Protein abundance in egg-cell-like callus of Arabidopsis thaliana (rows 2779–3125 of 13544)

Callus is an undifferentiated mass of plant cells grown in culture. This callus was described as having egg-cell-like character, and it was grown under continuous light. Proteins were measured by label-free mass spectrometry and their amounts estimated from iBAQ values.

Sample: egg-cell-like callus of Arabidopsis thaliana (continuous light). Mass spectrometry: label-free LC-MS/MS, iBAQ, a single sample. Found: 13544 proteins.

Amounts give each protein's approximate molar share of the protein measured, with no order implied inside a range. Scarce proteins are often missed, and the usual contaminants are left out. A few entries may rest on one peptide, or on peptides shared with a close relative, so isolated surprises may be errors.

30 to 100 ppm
symbol	protein id	protein
5FCL	Q8L539	5-formyltetrahydrofolate cyclo-ligase, mitochondrial
AAPT1	O82567	Choline/ethanolaminephosphotransferase 1
AATP2	P92935	ADP,ATP carrier protein 2, chloroplastic
ABCC4	Q7DM58	ABC transporter C family member 4
ABCI6	Q9CAF5	ABC transporter I family member 6, chloroplastic
ACS	B9DGD6	Acetyl-coenzyme A synthetase, chloroplastic/glyoxysomal
AFB3	Q9LPW7	Protein AUXIN SIGNALING F-BOX 3
AFPH2	Q9SV55	AFP homolog 2
AHA2	P19456	ATPase 2, plasma membrane-type
AHL6	Q9LVB0	AT-hook motif nuclear-localized protein 6
ARA1	O23461	L-arabinokinase
ARL8B	Q93Y31	ADP-ribosylation factor-like protein 8b
ARO2	AT5G66200	
At1g05350	O23034	Ubiquitin-like modifier-activating enzyme 5
At1g07970	AT1G07970	Cytochrome B561, amino-terminal protein
At1g10510	AT1G10510	Emb2004
AT1G14130	AT1G14130	
At1g15540	AT1G15540	2-oxoglutarate-dependent dioxygenase-like protein
At1g16790	AT1G16790	At1g16790
AT1G20225	AT1G20225	
At1g29840	AT1G29840	Alpha/beta-Hydrolases superfamily protein
At1g29850	AT1G29850	Uncharacterized protein
At1g29980	AT1G29980	Uncharacterized protein T1P2.9
At1g30680	B5X582	Twinkle homolog protein, chloroplastic/mitochondrial
At1g36050	AT1G36050	Uncharacterized protein At1g36050
At1g43900	Q8VZN9	Probable protein phosphatase 2C 11
At1g45150	AT1G45150	Alpha-1,6-mannosyl-glycoprotein 2-beta-N-acetylglucosaminyltransferase
At1g50570	AT1G50570	At1g50570
At1g50920	Q9C6I8	Nucleolar GTP-binding protein 1
At1g51730	AT1G51730	Ubiquitin-conjugating enzyme family protein
At1g52470	AT1G52470	Alpha/beta-Hydrolases superfamily protein
At1g52780	AT1G52780	RING-type E3 ubiquitin transferase
At1g60070	Q9ZUI6	AP-1 complex subunit gamma-2
AT1G61980	AT1G61980	
At1g64650	AT1G64650	Molybdate-anion transporter
At1g65020	AT1G65020	At1g65020
At1g65030	AT1G65030	At1g65030
At1g65810	AT1G65810	P-loop containing nucleoside triphosphate hydrolases superfamily protein
At1g69250	AT1G69250	Uncharacterized protein
At1g69340	AT1G69340	(thale cress) hypothetical protein
At1g72175	AT1G72175	E3 ubiquitin-protein ligase RNF170-like protein (DUF 1232)
At1g73240	AT1G73240	Nucleoporin protein Ndc1-Nup protein
At1g80480	AT1G80480	CobW C-terminal domain-containing protein
At2g03270	AT2G03270	DNA helicase
At2g03640	AT2G03640	At2g03640
At2g03780	AT2G03780	At2g03780
At2g04650	AT2G04650	Uncharacterized protein
At2g04900	AT2G04900	Transmembrane protein 256 homolog
At2g18900	AT2G18900	Uncharacterized protein At2g18900
At2g19385	AT2G19385	At2g19385
At2g20060	AT2G20060	Large ribosomal subunit protein uL4m
At2g20280	Q9SK74	Zinc finger CCCH domain-containing protein 21
At2g23390	AT2G23390	Uncharacterized protein
At2g25430	Q8LF20	Putative clathrin assembly protein At2g25430
At2g25670	AT2G25670	(thale cress) hypothetical protein
At2g25830	O82314	Probable transcriptional regulatory protein At2g25830
At2g25950	AT2G25950	PITH domain protein (DUF1000)
At2g31410	AT2G31410	Coiled-coil domain-containing protein 86
At2g35810	AT2G35810	Ureidoglycolate hydrolase
At2g37400	AT2G37400	Uncharacterized protein
At2g37990	Q9SH88	Ribosome biogenesis regulatory protein homolog
At2g38580	AT2G38580	Mitochondrial ATP synthase D chain-related protein
At2g43110	AT2G43110	At2g43110
At2g44525	AT2G44525	NADH dehydrogenase [ubiquinone] 1 alpha subcomplex assembly factor 3
AT2G45730	AT2G45730	
AT2G47960	AT2G47960	
At3g03320	AT3G03320	ASCH domain-containing protein
At3g07660	AT3G07660	Flocculation protein (DUF1296)
AT3G09980	AT3G09980	
At3g11000	AT3G11000	DCD (Development and Cell Death) domain protein
At3g11800	AT3G11800	(thale cress) hypothetical protein
At3g13940	AT3G13940	DNA binding / DNA-directed RNA polymerase
At3g15810	Q9LVZ8	Protein LURP-one-related 12
At3g18760	AT3G18760	Translation elongation factor EF1B/ribosomal protein S6 family protein
At3g19508	Q1G3M2	LYR motif-containing protein At3g19508
At3g20790	AT3G20790	NAD(P)-binding Rossmann-fold superfamily protein
At3g21540	AT3G21540	Putative WD-repeat protein
At3g22290	AT3G22290	Endoplasmic reticulum vesicle transporter protein
At3g22860	AT3G22860	Eukaryotic translation initiation factor 3 subunit C
At3g25150	AT3G25150	AT3g25150/MJL12_9
At3g25940	AT3G25940	DNA-directed RNA polymerase subunit
At3g27930	AT3G27930	Beta-galactosidase
At3g44620	AT3G44620	acid phosphatase
At3g48460	Q9STM6	GDSL esterase/lipase At3g48460
At3g49645	AT3G49645	FAD-binding protein
AT3G50590	AT3G50590	
At3g51050	AT3G51050	FG-GAP repeat-containing protein
At3g52640/At3g52650	Q8GUM5	Nicastrin
At3g53970	Q9M330	Probable proteasome inhibitor
At3g55140	AT3G55140	Pectate lyase
At3g55605	AT3G55605	At3g55605
At3g58180	Q94JW0	Deoxyhypusine hydroxylase
At3g58600	AT3G58600	Adaptin ear-binding coat-associated protein 1 NECAP-1
At3g62790	Q9LZI6	NADH dehydrogenase [ubiquinone] iron-sulfur protein 5-B
At4g02290	O81416	Endoglucanase 17
At4g02860	AT4G02860	Uncharacterized protein At4g02860
At4g08280	AT4G08280	Glutaredoxin-like protein
At4g10140	AT4G10140	(thale cress) hypothetical protein
At4g10970	AT4G10970	Ribosome maturation factor
At4g13350	AT4G13350	Uncharacterized protein AT4g13350
AT4G15020	AT4G15020	
AT4G16060	AT4G16060	
At4g24270	AT4G24270	RRM domain-containing protein
At4g25180	AT4G25180	At4g25180
At4g25730	AT4G25730	Putative rRNA methyltransferase
At4g28300	AT4G28300	Formin-like protein (DUF1421)
At4g32930	AT4G32930	Uncharacterized protein
At4g32960	AT4G32960	BRISC and BRCA1-A complex member 1
At4g36680	Q9M065	Small ribosomal subunit protein mL103 (rPPR7)
At4g37660	AT4G37660	AT4g37660/F19F18_150
At4g38150	Q9SZL5	Pentatricopeptide repeat-containing protein At4g38150
At5g01750	Q9LZX1	Protein LURP-one-related 15
At5g03430	AT5G03430	FAD synthase
At5g03660	AT5G03660	Uncharacterized protein
At5g06360	AT5G06360	Ribosome biogenesis protein NSA2 homolog
AT5G08450	AT5G08450	
At5g09880	AT5G09880	Splicing factor-like protein
At5g12120	AT5G12120	(thale cress) hypothetical protein
At5g14540	AT5G14540	AT5G14540 protein
At5g15980	Q8LPF1	Small ribosomal subunit protein mS81 (rPPR8)
At5g16040	AT5G16040	At5g16040
At5g16930	AT5G16930	AAA+ ATPase domain-containing protein
At5g16950	AT5G16950	Uncharacterized protein
AT5G17900	AT5G17900	
At5g18200	Q9FK51	ADP-glucose phosphorylase
At5g19370	Q93WI0	Rhodanese-like/PpiC domain-containing protein 12, chloroplastic
At5g20060	AT5G20060	Alpha/beta-Hydrolases superfamily protein
At5g22880	Q9FFC0	Histone H2B.10
At5g26760	F4K1B1	Putative RNA polymerase II subunit B1 CTD phosphatase RPAP2 homolog
At5g27670	Q94F49	Probable histone H2A.5
At5g28830	AT5G28830	Calcium-binding EF hand family protein
At5g37475	AT5G37475	Eukaryotic translation initiation factor 3 subunit J
At5g49555	AT5G49555	Pyridine nucleotide-disulfide oxidoreductase domain-containing protein 2
At5g49900	AT5G49900	Non-lysosomal glucosylceramidase
At5g49980	Q9LTX2	Transport inhibitor response 1-like protein
At5g53180	Q9FGL9	Polypyrimidine tract-binding protein homolog 2
At5g56900	Q84WU9	Zinc finger CCCH domain-containing protein 64
AT5G58210	AT5G58210	
At5g58410	Q9FGI1	E3 ubiquitin-protein ligase listerin
At5g61240	AT5G61240	Cf-5 disease resistance protein-like
At5g61970	AT5G61970	Signal recognition particle subunit SRP68
At5g63670	Q94C60	Transcription elongation factor SPT4 homolog 2
At5g64400	AT5G64400	(thale cress) hypothetical protein
At5g64460	Q9FGF0	Phosphoglycerate mutase-like protein 1
At5g66090	AT5G66090	Cell wall integrity/stress response component
At5g66420	AT5G66420	AT5g66420/K1F13_7
ATARLB1	AT5G52210	
ATHB-9	O04292	Homeobox-leucine zipper protein ATHB-9
ATJ2	P42825	Chaperone protein dnaJ 2
ATR1	Q9SB48	NADPH--cytochrome P450 reductase 1
AXL1	Q9ZV69	NEDD8-activating enzyme E1 regulatory subunit AXL
BAK1	Q94F62	BRASSINOSTEROID INSENSITIVE 1-associated receptor kinase 1
BCA4	Q94CE4	Beta carbonic anhydrase 4
BHLH129	Q9ZW81	Transcription factor bHLH129
BOLA1	Q682I1	Protein BOLA1, chloroplastic
BPA1	Q9LFD5	Binding partner of ACD11 1
BRIX1-2	Q9C928	Ribosome biogenesis protein BRX1 homolog 2
BSK5	Q9FIL1	Serine/threonine-protein kinase BSK5
BUB3.1	Q9LJN8	Mitotic checkpoint protein BUB3.1
CAR1	Q9FHP6	Protein C2-DOMAIN ABA-RELATED 1
CARK1	Q9LUT0	Receptor-like cytoplasmic kinase 1
CBP20	Q9XFD1	Nuclear cap-binding protein subunit 2
CHI	O24603	Endochitinase CHI
CKB1	P40228	Casein kinase II subunit beta-1
CLPT1	Q93WL3	ATP-dependent Clp protease ATP-binding subunit CLPT1, chloroplastic
COG5	Q9C9V9	Conserved oligomeric Golgi complex subunit 5
COG7	Q9FGN0	Conserved oligomeric Golgi complex subunit 7
CRT3	O04153	Calreticulin-3
CSN6B	Q8W1P0	COP9 signalosome complex subunit 6b
CSU1	Q9SY88	E3 ubiquitin-protein ligase CSU1
CTN	F4I2J8	Splicing factor Cactin
CUL1	Q94AH6	Cullin-1
CUL3A	Q9ZVH4	Cullin-3A
CXE2	Q9SX78	Probable carboxylesterase 2
CXE5	Q9FX94	Probable carboxylesterase 5
CYP19-2	Q9SKQ0	Peptidyl-prolyl cis-trans isomerase CYP19-2
CYP706A6	AT4G12320	
CYP72A7	AT3G14610	
CYP81D1	Q9FG65	Cytochrome P450 81D1
DAAT	Q8L493	D-amino-acid transaminase, chloroplastic
DAPB2	Q8LB01	4-hydroxy-tetrahydrodipicolinate reductase 2, chloroplastic
DDL	Q8W4D8	FHA domain-containing protein DDL
DEGP14	Q3E6S8	Putative protease Do-like 14
DEGP7	Q8RY22	Protease Do-like 7
DLD	Q94AX4	D-lactate dehydrogenase [cytochrome], mitochondrial
DTX40	Q9LVD9	Protein DETOXIFICATION 40
DXO1	Q8RY73	NAD-capped RNA hydrolase DXO1
EIF(ISO)4G2	O82233	Eukaryotic translation initiation factor isoform 4G-2
ELF5A-1	Q9XI91	Eukaryotic translation initiation factor 5A-1
ELP4	Q9C778	Elongator complex protein 4
EMB2769	AT3G13200	
ERF1-3	P35614	Eukaryotic peptide chain release factor subunit 1-3
ETG1	Q501D5	Mini-chromosome maintenance complex-binding protein
EXLA2	Q9SVE5	Expansin-like A2
FCLY	P57681	Farnesylcysteine lyase
FKBP20-1	Q9M2S7	Peptidyl-prolyl cis-trans isomerase FKBP20-1
FKBP53	Q93ZG9	Peptidyl-prolyl cis-trans isomerase FKBP53
FMOGS-OX5	A8MRX0	Flavin-containing monooxygenase FMO GS-OX5
FY	Q6NLV4	Flowering time control protein FY
GC6	B0F9L4	Golgin candidate 6
GCP3	Q9FG37	Gamma-tubulin complex component 3
GDPDL3	Q9SZ11	Glycerophosphodiester phosphodiesterase GDPDL3
GGH2	O65355	Gamma-glutamyl hydrolase 2
GMI1	F4KFS5	Structural maintenance of chromosomes flexible hinge domain-containing protein GMI1
GPP2	Q8VZP1	(DL)-glycerol-3-phosphatase 2
GRXC1	Q8L8T2	Glutaredoxin-C1
GRXS14	Q84Y95	Monothiol glutaredoxin-S14, chloroplastic
GSA1	P42799	Glutamate-1-semialdehyde 2,1-aminomutase 1, chloroplastic
GSTL3	Q9LZ06	Glutathione S-transferase L3
GWD3	Q6ZY51	Phosphoglucan, water dikinase, chloroplastic
HCC1	Q8VYP0	Protein SCO1 homolog 1, mitochondrial
HCC2	Q8LAL0	Protein SCO1 homolog 2, mitochondrial
HDA19	O22446	Histone deacetylase 19
HDA6	Q9FML2	Histone deacetylase 6
HGO	Q9ZRA2	Homogentisate 1,2-dioxygenase
HISN1B	Q8GSJ1	ATP phosphoribosyltransferase 2, chloroplastic
HISN2	O82768	Histidine biosynthesis bifunctional protein hisIE, chloroplastic
HISN3	O82782	1-(5-phosphoribosyl)-5-[(5-phosphoribosylamino)methylideneamino] imidazole-4-carboxamide isomerase HISN3, chloroplastic
HOS1	Q84JU6	E3 ubiquitin-protein ligase HOS1
HOS15	Q9FN19	WD40 repeat-containing protein HOS15
HSBP	Q8GW48	Heat shock factor-binding protein
HSCB	Q8L7K4	Iron-sulfur cluster co-chaperone protein HscB homolog
ISPF	Q9CAK8	2-C-methyl-D-erythritol 2,4-cyclodiphosphate synthase, chloroplastic
IWS1	F4ICK8	Protein IWS1 homolog 1
JAR1	Q9SKE2	Jasmonoyl--L-amino acid synthetase JAR1
KEA2	O65272	K(+) efflux antiporter 2, chloroplastic
KIN10	Q38997	SNF1-related protein kinase catalytic subunit alpha KIN10
KTI12	Q9LMH0	Protein KTI12 homolog
KTI4	Q8RXD5	Kunitz trypsin inhibitor 4
LCMT1	Q8VY08	Leucine carboxyl methyltransferase 1 homolog
LGALDH	O81884	L-galactose dehydrogenase
LIG1	Q42572	DNA ligase 1
LSF2	Q9SRK5	Phosphoglucan phosphatase LSF2, chloroplastic
LSG1-2	Q9SJF1	GTPase LSG1-2
LST8-1	Q9LV27	Target of rapamycin complex subunit LST8-1
MBD11	Q9LW00	Methyl-CpG-binding domain-containing protein 11
MEMB11	Q9SJL6	Membrin-11
MIA40	Q8GYJ4	Mitochondrial intermembrane space import and assembly protein 40 homolog
MO2	O81816	Monooxygenase 2
MORC5	F4K2G3	Protein MICRORCHIDIA 5
MSBP2	Q9M2Z4	Membrane steroid-binding protein 2
MSL1	Q8VZL4	Mechanosensitive ion channel protein 1, mitochondrial
NCA1	Q9M2V1	Protein NCA1
NDPK2	O64903	Nucleoside diphosphate kinase II, chloroplastic
NET2D	F4IJK1	Protein NETWORKED 2D
NPC4	Q9SRQ7	Non-specific phospholipase C4
NQR	AT1G49670	
NRPA1	Q9SVY0	DNA-directed RNA polymerase I subunit 1
NRPD3B	Q39212	DNA-directed RNA polymerases IV and V subunit 3B
NUP160	Q9C811	Nuclear pore complex protein NUP160
NUP43	Q24JJ9	Nuclear pore complex protein NUP43
OEP24A	Q1H5C9	Outer envelope pore protein 24A, chloroplastic
OTU5	Q9LYC7	OVARIAN TUMOR DOMAIN-containing deubiquitinating enzyme 5
OVA6	Q9FYR6	Proline--tRNA ligase, chloroplastic/mitochondrial
PAE3	O80731	Pectin acetylesterase 3
PAP6	Q9LW57	Plastid-lipid-associated protein 6, chloroplastic
PCN	Q8RXU6	WD repeat-containing protein PCN
PEPR1	Q9SSL9	Leucine-rich repeat receptor-like protein kinase PEPR1
PEX7	Q9XF57	Peroxisome biogenesis protein 7
PFK7	Q9C5J7	ATP-dependent 6-phosphofructokinase 7
PGMP	Q9SCY0	Phosphoglucomutase, chloroplastic
PIMT1	Q42539	Protein-L-isoaspartate O-methyltransferase 1
PKL	Q9S775	CHD3-type chromatin-remodeling factor PICKLE
PLP4	Q9FIY1	Patatin-like protein 4
PLR3	O65679	Probable pinoresinol-lariciresinol reductase 3
PMAT1	Q940Z5	Phenolic glucoside malonyltransferase 1
PNM1	Q9FME4	Small ribosomal subunit protein mL104 (rPPR9)
PNP2	Q9S7G6	Polyribonucleotide nucleotidyltransferase 2, mitochondrial
POLD2	O48520	DNA polymerase delta small subunit
PP2AB2	Q39247	Serine/threonine protein phosphatase 2A 55 kDa regulatory subunit B beta isoform
PPA5	O82597	Soluble inorganic pyrophosphatase 5
PPT1	Q8RXN3	Phosphoenolpyruvate/phosphate translocator 1, chloroplastic
PRMT3	Q0WVD6	Probable protein arginine N-methyltransferase 3
PSB28	Q8W0Y8	Photosystem II reaction center PSB28 protein, chloroplastic
PSP	O82796	Phosphoserine phosphatase, chloroplastic
PSRP6	Q9FKP0	Large ribosomal subunit protein cL38
PTEN2A	Q9LT75	Phosphatidylinositol 3,4,5-trisphosphate 3-phosphatase and protein-tyrosine-phosphatase PTEN2A
PUR3	P52422	Phosphoribosylglycinamide formyltransferase, chloroplastic
PURU1	Q93YQ3	Formyltetrahydrofolate deformylase 1, mitochondrial
PUX1	Q9LK22	Plant UBX domain-containing protein 1
PUX13	Q9C5G7	Plant UBX domain-containing protein 13
RABF2B	Q9SN68	Ras-related protein RABF2b
RANBPM	F4HYD7	Ran-binding protein M homolog
RBG6	Q9FZ84	Small ribosomal subunit protein mS86
RBR1	Q9LKZ3	Retinoblastoma-related protein 1
RFS6	Q8RX87	Probable galactinol--sucrose galactosyltransferase 6
RGGA	O23523	RGG repeats nuclear RNA binding protein A
RH12	Q9M2E0	DEAD-box ATP-dependent RNA helicase 12
RH37	Q84W89	DEAD-box ATP-dependent RNA helicase 37
RH40	Q9SQV1	DEAD-box ATP-dependent RNA helicase 40
RH52	Q9M2F9	DEAD-box ATP-dependent RNA helicase 52
RIBA2	Q6NLQ7	Monofunctional riboflavin biosynthesis protein RIBA 2, chloroplastic
RPL17A	Q93VI3	Large ribosomal subunit protein uL22z
RPL18AD	Q8L7K0	Large ribosomal subunit protein eL20w
RPL21M	Q8L9A0	Large ribosomal subunit protein bL21m
RPN2B	Q9MAT0	26S proteasome non-ATPase regulatory subunit 1 homolog B
RPP3A	Q9SVZ6	Large ribosomal subunit protein P3z
RPS15AE	Q9M0E0	Small ribosomal subunit protein uS8my
RPS16-2	Q9LTS6	Small ribosomal subunit protein bS16m/bS16c
RPS5B	P51427	Small ribosomal subunit protein uS7y
RPT6B	Q94BQ2	26S proteasome regulatory subunit 8 homolog B
RS2Z32	Q9FYB7	Serine/arginine-rich splicing factor RS2Z32
RZ1B	O22703	Glycine-rich RNA-binding protein RZ1B
SAD2	F4IRR2	Importin beta-like SAD2
SAE1A	Q8VY78	SUMO-activating enzyme subunit 1A
SCAMP4	Q9C6X2	Secretory carrier-associated membrane protein 4
SCI1	Q8GWY0	Style cell-cycle inhibitor 1
SEC10a	X5JA13	Exocyst complex component SEC10a
SEU	Q8W234	Transcriptional corepressor SEUSS
SF1	Q9LU44	Splicing factor-like protein 1
SH3P3	Q8L7W0	SH3 domain-containing protein 3
SMC3	Q56YN8	Structural maintenance of chromosomes protein 3
SNX2A	Q8L5Z7	Sorting nexin 2A
SPPL3	Q4V3B8	Signal peptide peptidase-like 3
SRK2A	P43291	Serine/threonine-protein kinase SRK2A
STIPL1	Q9SHG6	Septin and tuftelin-interacting protein 1 homolog 1
SVR3	F4K410	Putative elongation factor TypA-like SVR3, chloroplastic
SYP51	Q9SA23	Syntaxin-51
SYP71	Q9SF29	Syntaxin-71
SYT5	Q8L706	Synaptotagmin-5
TIC21	Q9SHU7	Protein TIC 21, chloroplastic
TIC40	Q9FMD5	Protein TIC 40, chloroplastic
TIM22-2	Q94EH2	Chloroplastic import inner membrane translocase subunit TIM22-2
TKL-2	F4IW47	Transketolase-2, chloroplastic
TMKL1	P33543	Putative kinase-like protein TMKL1
TMN11	Q9FYQ8	Transmembrane 9 superfamily member 11
TOC132	Q9SLF3	Translocase of chloroplast 132, chloroplastic
TOL3	Q9LPL6	TOM1-like protein 3
TOPP3	P48483	Serine/threonine-protein phosphatase PP1 isozyme 3
TOR	Q9FR53	Serine/threonine-protein kinase TOR
TPS5	O23617	Alpha,alpha-trehalose-phosphate synthase [UDP-forming] 5
TPS9	Q9LRA7	Probable alpha,alpha-trehalose-phosphate synthase [UDP-forming] 9
TRZ3	Q8VYS2	tRNase Z TRZ3, mitochondrial
U1A	Q39244	U1 small nuclear ribonucleoprotein A
UBP24	Q9FPS3	Ubiquitin carboxyl-terminal hydrolase 24
UGT86A2	Q9ZUV0	UDP-glycosyltransferase 86A2
UPF2	F4IUX6	Regulator of nonsense transcripts UPF2
UPL1	Q8GY23	E3 ubiquitin-protein ligase UPL1
URH1	Q9SJM7	Uridine nucleosidase 1
UXS1	Q8VZC0	UDP-glucuronic acid decarboxylase 1
VIP6	B5X0I6	Protein CTR9 homolog
VPS2.1	Q9SKI2	Vacuolar protein sorting-associated protein 2 homolog 1
VPS35C	A8R7K9	Vacuolar protein sorting-associated protein 35C
VSR1	P93026	Vacuolar-sorting receptor 1
WAV2	Q8RXP6	Alpha/beta hydrolase domain-containing protein WAV2
XRN3	Q9FQ03	5'-3' exoribonuclease 3
ZDP	Q84JE8	Polynucleotide 3'-phosphatase ZDP